== PG 38:4 ==

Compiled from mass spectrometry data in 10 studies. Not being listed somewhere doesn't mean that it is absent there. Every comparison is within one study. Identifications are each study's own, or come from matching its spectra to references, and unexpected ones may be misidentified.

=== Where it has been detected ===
liver (Mus musculus): 3 studies
foreskin fibroblasts (Homo sapiens): 1 study
heart left ventricle (Homo sapiens): 1 study
gastrocnemius muscle (Mus musculus): 1 study
C2C12 cells (Mus musculus): 1 study
heart (Mus musculus): 1 study
inner ear (Mus musculus): 1 study
brown adipose tissue (Mus musculus): 1 study